**PE P-18:0_18:2**

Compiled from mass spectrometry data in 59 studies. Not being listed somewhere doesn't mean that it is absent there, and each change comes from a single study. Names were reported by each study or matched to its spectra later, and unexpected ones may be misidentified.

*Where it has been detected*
blood plasma (Homo sapiens) | 9 studies
liver (Mus musculus) | 6 studies
blood serum (Homo sapiens) | 5 studies
blood serum (Mus musculus) | 3 studies
heart (Mus musculus) | 3 studies
saliva (Homo sapiens) | 2 studies
colon contents (Mus musculus) | 2 studies
blood plasma (Mus musculus) | 2 studies
BmN cells (Bombyx mori) | 1 study
jejunal contents (Bos taurus) | 1 study
lung (Canis lupus familiaris) | 1 study
lung (Canis lupus familiaris with Toxocara canis) | 1 study
antler tip mesenchyme (Cervus nippon) | 1 study
blood serum (Gallus gallus) | 1 study
HCCLM3 cells (Homo sapiens) | 1 study
colorectal tumor (Homo sapiens) | 1 study
HEK293 cells (Homo sapiens) | 1 study
HEC-1-B cells (Homo sapiens) | 1 study
786-O xenograft tumor (Homo sapiens with Mus musculus) | 1 study
glioma cells (Homo sapiens) | 1 study
breast milk (Homo sapiens) | 1 study
bronchial epithelial lining fluid (Homo sapiens) | 1 study
sputum (Homo sapiens) | 1 study
urine (Homo sapiens) | 1 study
gingiva (Homo sapiens) | 1 study
OVCAR-8 cells (Homo sapiens) | 1 study
PANC-1 cells (Homo sapiens) | 1 study
SW1990 cells (Homo sapiens) | 1 study
EO771 cells (Mus musculus) | 1 study
tumor-associated macrophages (Mus musculus) | 1 study
skin wound (Mus musculus) | 1 study
colon (Mus musculus) | 1 study
colon contents (Mus musculus with Toxoplasma gondii) | 1 study
lens (Mus musculus) | 1 study
epididymal white adipose tissue (Mus musculus) | 1 study
visceral white adipose tissue (Mus musculus) | 1 study
kidney (Mus musculus) | 1 study
hippocampus (Mus musculus) | 1 study
left ventricle (Papio anubis) | 1 study
cecal content (Rattus norvegicus) | 1 study
blood serum (Rattus norvegicus) | 1 study
cardiomyocytes (Rattus norvegicus) | 1 study
heart (Sus scrofa) | 1 study
liver (Sus scrofa) | 1 study
blood serum (Sus scrofa) | 1 study

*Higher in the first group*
palmitoleic acid (5 µM, 2 days) vs DMSO — mouse EO771 breast cancer cells — 1.8× (n=3)

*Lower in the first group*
acute GvHD onset vs no GvHD, both after allogeneic stem cell transplant — EDTA blood plasma of adults — 2.1× (n=12)
transplant recipients at acute GvHD onset vs healthy sibling donors — EDTA blood plasma of adults — 2.1× (n=12)
acute GVHD onset vs no GVHD (day 90), allogeneic stem cell transplant recipients — human EDTA blood plasma from adults in HLA-identical sibling stem cell transplant pairs — 2.6× (n=26)
transplant recipients at acute GVHD onset vs healthy sibling donors — human EDTA blood plasma from adults in HLA-identical sibling stem cell transplant pairs — 4.1× (n=26)
high-fat diet vs standard diet, wild type — blood serum of adult male C57BL/6J mice — 1.6× (n=4)
high-fat diet vs standard diet, NQO1 transgenic — blood serum of adult male C57BL/6J mice — 1.8× (n=5)
fatal vs asymptomatic COVID-19 — serum of adult COVID-19 patients without major comorbidities — 1.6× (n=16)
breast cancer vs healthy controls — blood serum of adult women — 1.6× (n=27)
high-fat diet vs standard diet, wild type — epididymal white adipose tissue of adult male C57BL/6J mice — 1.8× (n=5)
RIOK1 knockout vs control — human HCCLM3 hepatocellular carcinoma cells — 1.6× (n=5)
high-fat diet vs standard diet, wild type — liver of adult male C57BL/6J mice — 2.5× (n=5)
high-fat diet vs standard diet, NQO1 transgenic — liver of adult male C57BL/6J mice — 1.9× (n=5)
high-fat diet vs standard diet, wild type — visceral white adipose tissue of adult male C57BL/6J mice — 2.3× (n=5)
high-fat diet vs standard diet, NQO1 transgenic — visceral white adipose tissue of adult male C57BL/6J mice — 2.3× (n=5)